## TG 16:1_18:2_20:4

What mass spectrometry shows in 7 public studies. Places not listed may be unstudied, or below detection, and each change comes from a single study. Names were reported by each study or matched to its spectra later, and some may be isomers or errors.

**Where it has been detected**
- liver (Mus musculus) — 3 studies
- blood serum (Homo sapiens) — 1 study
- gastrocnemius muscle (Mus musculus) — 1 study
- blood plasma (Mus musculus) — 1 study
- colon (Mus musculus) — 1 study
- milk (Mus musculus) — 1 study